Blood plasma lipids in people with fumarate hydratase–intact renal cell carcinoma compared with people without tumours

Plasma lipids were profiled by reversed-phase liquid chromatography–mass spectrometry in negative ion mode. Patients had renal cell carcinoma whose tumours retain functional fumarate hydratase, the citric acid cycle enzyme that converts fumarate to malate; they were drawn from a cohort of clear cell, papillary and translocation subtypes. They were compared with age- and sex-matched people without a tumour. Blood was drawn without any requirement on fasting or time of day.

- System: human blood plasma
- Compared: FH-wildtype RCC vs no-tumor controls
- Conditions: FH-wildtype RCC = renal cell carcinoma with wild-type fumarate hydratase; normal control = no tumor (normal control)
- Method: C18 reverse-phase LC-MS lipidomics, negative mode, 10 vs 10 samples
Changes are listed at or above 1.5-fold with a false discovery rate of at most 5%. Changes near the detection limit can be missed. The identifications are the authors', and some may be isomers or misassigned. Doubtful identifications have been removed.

Of 40 compounds tested, none was higher and 7 lower in “FH-wildtype RCC” than in “normal control”.

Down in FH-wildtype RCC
Name	Fold	Replicates agreeing
FA 22:6	3.1-fold	8/10
FA 20:4	2.8-fold	10/10
PE P-18:0_18:1	2.2-fold	9/10
PE P-18:0_22:6	2.1-fold	9/10
LPI 18:0	2-fold	9/10
PE P-16:0_22:6	1.9-fold	9/10
PE P-18:0_22:5	1.8-fold	8/10

The lipids listed were lower in patients than in controls. They include the free polyunsaturated fatty acids docosahexaenoic acid (22:6) and arachidonic acid (20:4), and ethanolamine plasmalogens carrying 22:6, 22:5 or 18:1 chains. Circulating free fatty acids are sensitive to fasting state, which was not controlled here.